# Metabolites identified in cell pellets of cultured Microcystis phycospheres by reversed-phase LC-MS in positive mode

Cell pellets came from Microcystis strains isolated from a bloom in a suburban French pond. Each strain was grown non-axenically in BG11 medium together with its associated bacteria. The polar extract of a biphasic extraction of the lyophilised biomass was analysed by reversed-phase LC-MS in positive ionisation mode. Microcystis can produce microcystins, hepatotoxic cyclic heptapeptides made by a nonribosomal peptide synthetase gene cluster that only some strains carry.

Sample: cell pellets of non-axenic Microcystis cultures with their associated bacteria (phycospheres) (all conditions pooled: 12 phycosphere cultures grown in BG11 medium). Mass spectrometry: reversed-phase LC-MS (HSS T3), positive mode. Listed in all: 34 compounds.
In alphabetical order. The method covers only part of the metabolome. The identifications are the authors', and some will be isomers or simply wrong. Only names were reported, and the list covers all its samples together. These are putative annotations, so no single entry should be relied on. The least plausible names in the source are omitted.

5'-Methylthioadenosine; 9-HOTrE; Ala-Gln; Ala-Leu; Ala-Met; Ala-Phe; Ala-Thr; Arg-Ile; Diaminopimelic acid; Dihydrobiopterin; Ergothioneine; gamma-Glu-Met; Glutamic acid; Glutamine; Glutathione disulfide; Lys-Leu; Lys-Val; Methionine; MG 16:0.
Microcystin LR; Microcystin LY; N-Acetyllysine; N-Acetylmannosamine; N6,N6,N6-Trimethyllysine; Ornithine; S-Adenosylmethionine; Ser-Leu; Serine; Spermidine; Thr-Leu; Thr-Phe; Threonine; Tryptophan; Val-Arg.

Microcystin-LR and microcystin-LY, two variants of the cyanobacterial toxin, were identified, although this list does not show which strains contain them. Diaminopimelic acid, an intermediate of bacterial lysine biosynthesis and a component of peptidoglycan, also appears. Other names include S-adenosylmethionine, 5'-methylthioadenosine, spermidine and glutathione disulfide, alongside many short dipeptides.